**Protein abundance in the root maturation zone of 7-day-old Arabidopsis thaliana seedlings [1-250 of 14023]**

The upper, maturation zone of the root, where cells have stopped elongating and differentiate into root hairs, vascular and other mature tissues, was collected from Col-0 seedlings grown for a week on half-strength MS plates under continuous light. It was digested whole and measured by label-free mass spectrometry.

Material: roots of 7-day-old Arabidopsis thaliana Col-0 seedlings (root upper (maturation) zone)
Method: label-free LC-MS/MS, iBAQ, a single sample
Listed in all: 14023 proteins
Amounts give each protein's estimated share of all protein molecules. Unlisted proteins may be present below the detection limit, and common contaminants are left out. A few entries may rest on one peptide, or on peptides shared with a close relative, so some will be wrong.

| gene | protein id | description | abundance (%) |
| --- | --- | --- | --- |
| BGLU23 | Q9SR37 | Beta-glucosidase 23 | 1.3 |
| GAPC1 | P25858 | Glyceraldehyde-3-phosphate dehydrogenase GAPC1, cytosolic | 0.83 |
| PBP1 | O04314 | PYK10-binding protein 1 | 0.72 |
| RPL23AB | Q9M3C3 | Large ribosomal subunit protein uL23y | 0.65 |
| TIP1-1 | P25818 | Aquaporin TIP1-1 | 0.62 |
| RPS8A | Q93VG5 | Small ribosomal subunit protein eS8z | 0.6 |
| CYP18-4 | Q42406 | Peptidyl-prolyl cis-trans isomerase CYP18-4 | 0.58 |
| MS1 | O50008 | 5-methyltetrahydropteroyltriglutamate--homocysteine methyltransferase 1 | 0.58 |
| A1 | AT5G60390 |  | 0.57 |
| MLP328 | Q9ZVF3 | MLP-like protein 328 | 0.48 |
| METK3 | Q9SJL8 | S-adenosylmethionine synthase 3 | 0.47 |
| ENO2 | P25696 | Bifunctional enolase 2/transcriptional activator | 0.46 |
| APX1 | Q05431 | L-ascorbate peroxidase 1, cytosolic | 0.46 |
| SAHH1 | O23255 | Adenosylhomocysteinase 1 | 0.44 |
| FBA8 | Q9LF98 | Fructose-bisphosphate aldolase 8, cytosolic | 0.44 |
| MDH1 | P93819 | Malate dehydrogenase 1, cytoplasmic | 0.42 |
| At5g08690 | P83484 | ATP synthase subunit beta-2, mitochondrial | 0.41 |
| RPL9B | P49209 | Large ribosomal subunit protein uL6z/uL6y | 0.4 |
| RPL27AB | Q9LR33 | Large ribosomal subunit protein uL15y | 0.39 |
| GLN1-2 | Q8LCE1 | Glutamine synthetase cytosolic isozyme 1-2 | 0.38 |
| RPL8C | Q42064 | Large ribosomal subunit protein uL2x | 0.37 |
| HSP70-1 | P22953 | Heat shock 70 kDa protein 1 | 0.36 |
| RPL18C | Q940B0 | Large ribosomal subunit protein eL18x | 0.36 |
| RPS20A | P49200 | Small ribosomal subunit protein uS10z/uS10x | 0.36 |
| At1g53240 | Q9ZP06 | Malate dehydrogenase 1, mitochondrial | 0.35 |
| TIP1-2 | Q41963 | Aquaporin TIP1-2 | 0.35 |
| CICDH | Q9SRZ6 | Cytosolic isocitrate dehydrogenase [NADP] | 0.35 |
| ADK1 | Q9SF85 | Adenosine kinase 1 | 0.33 |
| TUBA4 | AT1G50010 |  | 0.32 |
| TUBB3 | AT5G62700 |  | 0.32 |
| At5g19510 | Q9SCX3 | Elongation factor 1-beta 2 | 0.32 |
| NAI2 | Q9LSB4 | TSA1-like protein | 0.31 |
| RPL15A | O23515 | Large ribosomal subunit protein eL15z | 0.31 |
| CTIMC | P48491 | Triosephosphate isomerase, cytosolic | 0.31 |
| DJ1A | Q9FPF0 | Protein DJ-1 homolog A | 0.3 |
| RPL32A | P49211 | Large ribosomal subunit protein eL32z | 0.3 |
| RUB1 | Q9SHE7 | Ubiquitin-NEDD8-like protein RUB1 | 0.3 |
| PER32 | Q9LHB9 | Peroxidase 32 | 0.3 |
| At4g23670 | AT4G23670 | Bet v I/Major latex protein domain-containing protein | 0.3 |
| CYP18-3 | P34790 | Peptidyl-prolyl cis-trans isomerase CYP18-3 | 0.29 |
| RPS13B | P59224 | Small ribosomal subunit protein uS15y | 0.29 |
| AAC1 | P31167 | ADP,ATP carrier protein 1, mitochondrial | 0.28 |
| RPL6B | Q9C9C6 | Large ribosomal subunit protein eL6y | 0.28 |
| CYP19-1 | Q38900 | Peptidyl-prolyl cis-trans isomerase CYP19-1 | 0.28 |
| RPL14B | Q9T043 | Large ribosomal subunit protein eL14y | 0.27 |
| PRXIIB | Q9XEX2 | Peroxiredoxin-2B | 0.27 |
| RPS4B | P49204 | Small ribosomal subunit protein eS4y | 0.26 |
| GSTF9 | O80852 | Glutathione S-transferase F9 | 0.26 |
| RPL30C | Q9LSA3 | Large ribosomal subunit protein eL30x | 0.26 |
| RPL5A | Q8LBI1 | Large ribosomal subunit protein uL18z | 0.26 |
| RPP2A | P51407 | Large ribosomal subunit protein P2z | 0.25 |
| RPL23A | P49690 | Large ribosomal subunit protein uL14x/uL14z/uL14y | 0.25 |
| VDAC1 | Q9SRH5 | Mitochondrial outer membrane protein porin 1 | 0.25 |
| ACT7 | P53492 | Actin-7 | 0.25 |
| MLP34 | Q9SSK7 | MLP-like protein 34 | 0.25 |
| TCTP1 | P31265 | Translationally-controlled tumor protein 1 | 0.25 |
| METK4 | Q9LUT2 | S-adenosylmethionine synthase 4 | 0.25 |
| RPL26A | P51414 | Large ribosomal subunit protein uL24z | 0.25 |
| HSP90-2 | P55737 | Heat shock protein 90-2 | 0.24 |
| At2g07698 | AT2G07698 | ATP synthase subunit alpha, mitochondrial | 0.24 |
| LOS1 | Q9ASR1 | Elongation factor 2 | 0.24 |
| RPSaA | Q08682 | Small ribosomal subunit protein uS2z | 0.24 |
| At3g62290 | AT3G62290 | AT3G62290 protein | 0.24 |
| HIRD11 | Q9SLJ2 | Dehydrin HIRD11 | 0.23 |
| JAL33 | O04311 | Jacalin-related lectin 33 | 0.23 |
| RPS6B | P51430 | Small ribosomal subunit protein eS6y | 0.23 |
| JAL34 | O04310 | Jacalin-related lectin 34 | 0.23 |
| PER45 | Q96522 | Peroxidase 45 | 0.23 |
| RPL11B | P42794 | Large ribosomal subunit protein uL5y/uL5x/uL5w | 0.23 |
| GLX1 | O65398 | Lactoylglutathione lyase GLX1 | 0.23 |
| ACT2 | Q96292 | Actin-2 | 0.23 |
| RPS11A | P16181 | Small ribosomal subunit protein uS17z | 0.23 |
| BIP2 | Q39043 | Heat shock 70 kDa protein BIP2 | 0.22 |
| RPS2C | P49688 | Small ribosomal subunit protein uS5x | 0.22 |
| At5g26280 | AT5G26280 | AT5g26280/T19G15_130 | 0.22 |
| At2g44790 | O80517 | Uclacyanin-2 | 0.22 |
| PLAT2 | Q9SIE7 | PLAT domain-containing protein 2 | 0.21 |
| RPS17B | Q9SJ36 | Small ribosomal subunit protein eS17y | 0.21 |
| PER27 | Q43735 | Peroxidase 27 | 0.21 |
| RPL4D | P49691 | Large ribosomal subunit protein uL4y | 0.21 |
| PGK3 | Q9SAJ4 | Phosphoglycerate kinase 3, cytosolic | 0.21 |
| VHA-B1 | P11574 | V-type proton ATPase subunit B1 | 0.21 |
| At1g30230 | P48006 | Elongation factor 1-delta 1 | 0.21 |
| RPS28C | P34789 | Small ribosomal subunit protein eS28x | 0.2 |
| At2g31390 | Q9SID0 | Probable fructokinase-1 | 0.2 |
| RBG7 | Q03250 | Glycine-rich RNA-binding protein 7 | 0.2 |
| DHAR1 | Q9FWR4 | Glutathione S-transferase DHAR1, mitochondrial | 0.2 |
| TRX3 | Q42403 | Thioredoxin H3 | 0.2 |
| PER57 | Q43729 | Peroxidase 57 | 0.2 |
| RPP0B | Q42112 | Large ribosomal subunit protein uL10y | 0.19 |
| RPL17B | P51413 | Large ribosomal subunit protein uL22y | 0.19 |
| PER69 | Q96511 | Peroxidase 69 | 0.19 |
| PER23 | O80912 | Peroxidase 23 | 0.19 |
| ELF5A-2 | Q93VP3 | Eukaryotic translation initiation factor 5A-2 | 0.19 |
| RPS28A | Q9SR73 | Small ribosomal subunit protein eS28z/eS28y | 0.19 |
| GLL22 | Q1H583 | GDSL esterase/lipase 22 | 0.19 |
| NTR2 | Q39242 | Thioredoxin reductase 2 | 0.19 |
| VHA-c3 | AT4G34720 |  | 0.18 |
| ARP1 | P17094 | Large ribosomal subunit protein uL3z | 0.18 |
| RPS27D | Q8L953 | Small ribosomal subunit protein eS27w | 0.18 |
| SHM4 | O23254 | Serine hydroxymethyltransferase 4 | 0.18 |
| RPS3B | Q9M339 | Small ribosomal subunit protein uS3y | 0.18 |
| RPL28A | O82204 | Large ribosomal subunit protein eL28z | 0.17 |
| VHA-A | O23654 | V-type proton ATPase catalytic subunit A | 0.17 |
| GLP4 | P94014 | Germin-like protein subfamily 2 member 1 | 0.17 |
| RPS14C | P42036 | Small ribosomal subunit protein uS11x | 0.17 |
| PRF1 | Q42449 | Profilin-1 | 0.17 |
| PDIL1-1 | Q9XI01 | Protein disulfide isomerase-like 1-1 | 0.17 |
| RPS15AA | P42798 | Small ribosomal subunit protein uS8z/uS8w | 0.16 |
| MPPalpha1 | Q9ZU25 | Probable mitochondrial-processing peptidase subunit alpha-1, mitochondrial | 0.16 |
| GLN1-3 | Q9LVI8 | Glutamine synthetase cytosolic isozyme 1-3 | 0.16 |
| BGLU22 | Q9C8Y9 | Beta-glucosidase 22 | 0.16 |
| RPS16A | Q9SK22 | Small ribosomal subunit protein uS9z | 0.16 |
| RPL7AB | Q9LZH9 | Large ribosomal subunit protein eL8y | 0.16 |
| VDAC2 | Q9FJX3 | Mitochondrial outer membrane protein porin 2 | 0.16 |
| At1g15320 | AT1G15320 | Seed dormancy control protein | 0.16 |
| VDAC3 | Q9SMX3 | Mitochondrial outer membrane protein porin 3 | 0.15 |
| RPL37AC | Q8RXU5 | Large ribosomal subunit protein eL43y | 0.15 |
| RACK1A | O24456 | Small ribosomal subunit protein RACK1z | 0.15 |
| PELPK1 | Q9LXB8 | Protein PELPK1 | 0.15 |
| GDH2 | Q38946 | Glutamate dehydrogenase 2 | 0.15 |
| KTI5 | Q9LMU2 | Kunitz trypsin inhibitor 5 | 0.15 |
| AT5G26260 | AT5G26260 |  | 0.15 |
| RAN1 | P41916 | GTP-binding nuclear protein Ran-1 | 0.14 |
| PRF2 | Q42418 | Profilin-2 | 0.14 |
| GRXC2 | Q9FNE2 | Glutaredoxin-C2 | 0.14 |
| NSP4 | O04316 | Thiohydroximate-O-sulfate sulfur/sulfate-lyase (nitrile-forming) NSP4 | 0.14 |
| PGM1 | O04499 | 2,3-bisphosphoglycerate-independent phosphoglycerate mutase 1 | 0.14 |
| UBC10 | P35133 | Ubiquitin-conjugating enzyme E2 10 | 0.13 |
| RPL34C | Q9LJW6 | Large ribosomal subunit protein eL34x | 0.13 |
| DOX1 | Q9SGH6 | Alpha-dioxygenase 1 | 0.13 |
| RPL10C | Q93W22 | Large ribosomal subunit protein uL16x | 0.13 |
| RD21A | P43297 | Cysteine proteinase RD21A | 0.13 |
| P23-1 | Q8L7U4 | Co-chaperone protein p23-1 | 0.13 |
| PIP2-2 | P43287 | Aquaporin PIP2-2 | 0.13 |
| At5g07030 | AT5G07030 | Peptidase A1 domain-containing protein | 0.13 |
| JAL22 | O80950 | Jacalin-related lectin 22 | 0.13 |
| FKBP12 | Q8LGG0 | Peptidyl-prolyl cis-trans isomerase FKBP12 | 0.13 |
| MPT3 | Q9FMU6 | Mitochondrial phosphate carrier protein 3, mitochondrial | 0.13 |
| PER3 | O23044 | Peroxidase 3 | 0.12 |
| AGP31 | Q9FZA2 | Non-classical arabinogalactan protein 31 | 0.12 |
| RPL30B | Q8VZ19 | Large ribosomal subunit protein eL30y | 0.12 |
| GSTU19 | Q9ZRW8 | Glutathione S-transferase U19 | 0.12 |
| RPL8A | P46286 | Large ribosomal subunit protein uL2z | 0.12 |
| RPS9B | Q9LXG1 | Small ribosomal subunit protein uS4z | 0.12 |
| TKL-1 | Q8RWV0 | Transketolase-1, chloroplastic | 0.12 |
| MLP329 | Q9ZVF2 | MLP-like protein 329 | 0.12 |
| AHA1 | P20649 | ATPase 1, plasma membrane-type | 0.12 |
| BFRUCT3 | Q43348 | Acid beta-fructofuranosidase 3, vacuolar | 0.12 |
| PLAT1 | O65660 | PLAT domain-containing protein 1 | 0.12 |
| GLN2 | Q43127 | Glutamine synthetase, chloroplastic/mitochondrial | 0.12 |
| PER21 | Q42580 | Peroxidase 21 | 0.12 |
| RPS30A | P49689 | Small ribosomal subunit protein eS30z/eS30y/eS30x | 0.12 |
| RPL7B | P60040 | Large ribosomal subunit protein uL30y | 0.12 |
| At4g30010 | AT4G30010 | AT4g30010/F6G3_40 | 0.12 |
| NDK1 | P39207 | Nucleoside diphosphate kinase 1 | 0.12 |
| PER34 | Q9SMU8 | Peroxidase 34 | 0.12 |
| PER22 | P24102 | Peroxidase 22 | 0.12 |
| RPL18AB | P51418 | Large ribosomal subunit protein eL20y | 0.12 |
| IAR4 | Q8H1Y0 | Pyruvate dehydrogenase E1 component subunit alpha-2, mitochondrial | 0.12 |
| OPR1 | Q8LAH7 | 12-oxophytodienoate reductase 1 | 0.12 |
| RPL35A | Q9SF53 | Large ribosomal subunit protein uL29z | 0.11 |
| RBG2 | Q9SVM8 | Glycine-rich RNA-binding protein 2, mitochondrial | 0.11 |
| RPS3AB | Q42262 | Small ribosomal subunit protein eS1y | 0.11 |
| At1g09740 | AT1G09740 | (thale cress) hypothetical protein | 0.11 |
| FIB1 | Q9FEF8 | rRNA 2'-O-methyltransferase fibrillarin 1 | 0.11 |
| RPS7C | Q8LD03 | Small ribosomal subunit protein eS7x | 0.11 |
| CPN10 | P34893 | 10 kDa chaperonin, mitochondrial | 0.11 |
| RPS23B | P49201 | Small ribosomal subunit protein uS12y | 0.11 |
| PGM2 | Q9M9K1 | Probable 2,3-bisphosphoglycerate-independent phosphoglycerate mutase 2 | 0.11 |
| PLDALPHA1 | Q38882 | Phospholipase D alpha 1 | 0.11 |
| FQR1 | Q9LSQ5 | NAD(P)H dehydrogenase (quinone) FQR1 | 0.11 |
| LAP1 | P30184 | Leucine aminopeptidase 1 | 0.11 |
| At3g58610 | Q05758 | Ketol-acid reductoisomerase, chloroplastic | 0.11 |
| HTR2 | P59226 | Histone H3.1 | 0.11 |
| PER2 | AT1G05250 |  | 0.11 |
| At2g21160 | P45434 | Translocon-associated protein subunit alpha | 0.11 |
| RPS5A | Q9ZUT9 | Small ribosomal subunit protein uS7z | 0.11 |
| RPS24B | Q8LC83 | Small ribosomal subunit protein eS24y | 0.11 |
| CRT2 | Q38858 | Calreticulin-2 | 0.11 |
| RPL13B | P41127 | Large ribosomal subunit protein eL13z | 0.11 |
| OMT1 | Q9FK25 | Flavone 3'-O-methyltransferase 1 | 0.1 |
| RPP3B | Q9LVC9 | Large ribosomal subunit protein P3y | 0.1 |
| NADP-ME2 | Q9LYG3 | NADP-dependent malic enzyme 2 | 0.1 |
| AT1G03230 | AT1G03230 |  | 0.1 |
| RPL36C | Q9LZ57 | Large ribosomal subunit protein eL36x | 0.1 |
| PDH2 | Q38799 | Pyruvate dehydrogenase E1 component subunit beta-1, mitochondrial | 0.1 |
| RPS25B | Q9SIK2 | Small ribosomal subunit protein eS25y | 0.1 |
| OASA1 | P47998 | Cysteine synthase 1 | 0.1 |
| NRS/ER | Q9LQ04 | Bifunctional dTDP-4-dehydrorhamnose 3,5-epimerase/dTDP-4-dehydrorhamnose reductase | 0.1 |
| PGD2 | Q9FWA3 | 6-phosphogluconate dehydrogenase, decarboxylating 2 | 0.1 |
| MDAR2 | Q93WJ8 | Monodehydroascorbate reductase 2 | 0.1 |
| RPL21A | Q43291 | Large ribosomal subunit protein eL21z/eL21y | 0.1 |
| At1g57720 | Q9FVT2 | Probable elongation factor 1-gamma 2 | 0.1 |
| At3g20370 | AT3G20370 | TRAF-like family protein | 0.099 |
| PED1 | Q56WD9 | 3-ketoacyl-CoA thiolase 2, peroxisomal | 0.098 |
| ANN1 | Q9SYT0 | Annexin D1 | 0.098 |
| PGDH1 | O49485 | D-3-phosphoglycerate dehydrogenase 1, chloroplastic | 0.097 |
| EIF4A1 | P41376 | Eukaryotic initiation factor 4A-1 | 0.096 |
| MPPbeta | Q42290 | Probable mitochondrial-processing peptidase subunit beta, mitochondrial | 0.096 |
| PER16 | Q96518 | Peroxidase 16 | 0.096 |
| H2B | O23629 | Histone H2B.6 | 0.095 |
| HOL1 | Q0WP12 | Thiocyanate methyltransferase 1 | 0.094 |
| CCOAOMT1 | O49499 | Caffeoyl-CoA O-methyltransferase 1 | 0.094 |
| At1g78850 | Q9ZVA4 | EP1-like glycoprotein 3 | 0.093 |
| SDH1-1 | O82663 | Succinate dehydrogenase [ubiquinone] flavoprotein subunit 1, mitochondrial | 0.093 |
| RPS11C | P42733 | Small ribosomal subunit protein uS17x | 0.092 |
| MP3 | Q9SK39 | Probable steroid-binding protein 3 | 0.092 |
| BGLU21 | Q9C525 | Beta-glucosidase 21 | 0.092 |
| CPN60 | P29197 | Chaperonin CPN60, mitochondrial | 0.091 |
| ACO3 | Q9SIB9 | Aconitate hydratase 3, mitochondrial | 0.091 |
| CDC48A | P54609 | Cell division control protein 48 homolog A | 0.09 |
| FLA8 | O22126 | Fasciclin-like arabinogalactan protein 8 | 0.09 |
| FSD1 | P21276 | Superoxide dismutase [Fe] 1, chloroplastic | 0.089 |
| AT1G03220 | AT1G03220 |  | 0.089 |
| EBP1 | Q96327 | ERBB-3 BINDING PROTEIN 1 | 0.089 |
| At1g07660 | P59259 | Histone H4 | 0.089 |
| GAMMACA2 | Q9C6B3 | Gamma carbonic anhydrase 2, mitochondrial | 0.088 |
| RPS26B | Q8LPJ7 | Small ribosomal subunit protein eS26z | 0.088 |
| At5g08300 | P68209 | Succinate--CoA ligase [ADP-forming] subunit alpha-1, mitochondrial | 0.088 |
| ASP2 | P46645 | Aspartate aminotransferase, cytoplasmic isozyme 1 | 0.087 |
| ERD14 | P42763 | Dehydrin ERD14 | 0.087 |
| At3g08030 | AT3G08030 | Uncharacterized protein At3g08030 | 0.087 |
| GAPCP1 | Q9SAJ6 | Glyceraldehyde-3-phosphate dehydrogenase GAPCP1, chloroplastic | 0.086 |
| RPS27B | Q9M2F1 | Small ribosomal subunit protein eS27y | 0.086 |
| ML3 | Q9FF98 | MD-2-related lipid-recognition protein 3 | 0.085 |
| SAM1 | P23686 | S-adenosylmethionine synthase 1 | 0.084 |
| ADH2 | Q96533 | Alcohol dehydrogenase class-3 | 0.084 |
| RPL12B | Q9LFH5 | Large ribosomal subunit protein uL11y | 0.084 |
| DGR2 | Q94F20 | Protein DUF642 L-GALACTONO-1,4-LACTONE-RESPONSIVE GENE 2 | 0.084 |
| YchF1 | Q9SA73 | Obg-like ATPase 1 | 0.084 |
| JAL35 | O04309 | Jacalin-related lectin 35 | 0.083 |
| At1g04040 | AT1G04040 | At1g04040/F21M11_2 | 0.083 |
| CCH | O82089 | Copper transport protein CCH | 0.083 |
| RPS19A | Q9SGA6 | Small ribosomal subunit protein eS19z | 0.083 |
| MTHFR1 | Q9SE60 | Methylenetetrahydrofolate reductase (NADH) 1 | 0.083 |
| APA1 | O65390 | Aspartic proteinase A1 | 0.083 |
| NSP1 | Q9SDM9 | Thiohydroximate-O-sulfate sulfur/sulfate-lyase (nitrile-forming) NSP1 | 0.083 |
| At1g58270 | AT1G58270 | Expressed protein | 0.082 |
| LACS4 | Q9T0A0 | Long chain acyl-CoA synthetase 4 | 0.082 |
| AT3G44100 | AT3G44100 |  | 0.082 |
| At5g47030 | Q96252 | ATP synthase subunit delta', mitochondrial | 0.081 |
| RPS15A | Q08112 | Small ribosomal subunit protein uS19u | 0.081 |
| TIF3I1 | Q38884 | Eukaryotic translation initiation factor 3 subunit I | 0.081 |
| PAB1 | O23708 | Proteasome subunit alpha type-2-A | 0.08 |
| At5g19440 | AT5G19440 | NAD-dependent epimerase/dehydratase domain-containing protein | 0.08 |
| PIP1-3 | Q08733 | Aquaporin PIP1-3 | 0.08 |
| PER30 | Q9LSY7 | Peroxidase 30 | 0.08 |
| RPL28C | Q9M0E2 | Large ribosomal subunit protein eL28y | 0.08 |
| HSP90-7 | Q9STX5 | Endoplasmin homolog | 0.079 |

The ER-body β-glucosidase BGLU23 (PYK10) heads the list, with its partner PBP1 also near the top. Cytosolic glutamine synthetase GLN1-2, peroxidase 32 and an MLP-like protein appear among the most abundant entries, together with glycolytic enzymes and ribosomal proteins.